Title: 11-HETE

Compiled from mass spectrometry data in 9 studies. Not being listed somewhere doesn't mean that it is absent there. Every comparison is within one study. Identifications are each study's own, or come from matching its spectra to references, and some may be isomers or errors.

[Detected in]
blood plasma (Homo sapiens)  2 studies
blood serum (Homo sapiens)  2 studies
skin wound (Mus musculus)  1 study
skin (Mus musculus)  1 study
microglia (Mus musculus)  1 study
blood plasma (Mus musculus)  1 study
bronchoalveolar lavage fluid (Mus musculus)  1 study
bronchoalveolar lavage fluid (Mus musculus with Influenza A virus)  1 study

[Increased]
influenza X31 infection (day 3) vs mock [bronchoalveolar lavage fluid of C57BL/6 mice]: 2.5-fold (n=10)
influenza PR8 infection, 200 PFU (day 3) vs mock [bronchoalveolar lavage fluid of C57BL/6 mice]: 2.3-fold (n=10)
influenza PR8 infection, 200 PFU (day 7) vs mock [bronchoalveolar lavage fluid of C57BL/6 mice]: 1.7-fold (n=10)
influenza PR8 infection (19 days) vs mock (PBS, 19 days) [bronchoalveolar lavage fluid of C57BL/6 mice]: 2.4-fold (n=4)
influenza PR8 infection (6 days) vs mock (PBS, 19 days) [bronchoalveolar lavage fluid of C57BL/6 mice]: 13-fold (n=4)
influenza PR8 infection (9 days) vs mock (PBS, 19 days) [bronchoalveolar lavage fluid of C57BL/6 mice]: 13-fold (n=4)
influenza PR8 infection (11 days) vs mock (PBS, 19 days) [bronchoalveolar lavage fluid of C57BL/6 mice]: 7-fold (n=4)
influenza PR8 infection (13 days) vs mock (PBS, 19 days) [bronchoalveolar lavage fluid of C57BL/6 mice]: 4.1-fold (n=3)
influenza PR8 infection (day 3) vs PBS mock [bronchoalveolar lavage fluid of C57BL/6 mice]: 3.3-fold (n=5)
influenza PR8 infection (day 6) vs PBS mock [bronchoalveolar lavage fluid of C57BL/6 mice]: 9.1-fold (n=5)
influenza PR8 infection (day 9) vs PBS mock [bronchoalveolar lavage fluid of C57BL/6 mice]: 7.8-fold (n=5)
influenza PR8 infection (day 11) vs PBS mock (day 11) [bronchoalveolar lavage fluid of C57BL/6 mice]: 2.5-fold (n=5)
influenza X31 day 3 vs mock (PBS, day 13) [bronchoalveolar lavage fluid of C57BL/6 mice]: 7.2-fold (n=4)
influenza X31 day 5 vs mock (PBS, day 13) [bronchoalveolar lavage fluid of C57BL/6 mice]: 6.5-fold (n=4)
influenza X31 day 7 vs mock (PBS, day 13) [bronchoalveolar lavage fluid of C57BL/6 mice]: 4.7-fold (n=4)
influenza PR8 day 6 vs mock (PBS, day 13) [bronchoalveolar lavage fluid of C57BL/6 mice]: 5.1-fold (n=4); this study has 2 more such comparisons